**FA 18:1;O**

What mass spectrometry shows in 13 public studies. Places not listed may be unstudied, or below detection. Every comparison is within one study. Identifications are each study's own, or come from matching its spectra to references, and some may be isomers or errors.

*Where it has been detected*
feces (Mus musculus): 5 studies
rosette (Arabidopsis thaliana): 1 study
leaf (Epimedium brevicornu): 1 study
leaf (Epimedium brevicornu with Aspergillus cristatus): 1 study
feces (Homo sapiens): 1 study
blood plasma (Homo sapiens): 1 study
intestinal contents (Micropterus salmoides): 1 study
blood serum (Mus musculus): 1 study
gut contents (Mus musculus): 1 study
feces (Ovis aries): 1 study

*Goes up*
after vs before solid-state fermentation with Aspergillus cristatus [Epimedium brevicornu leaf material for solid-state fermentation]: 2-fold (n=3)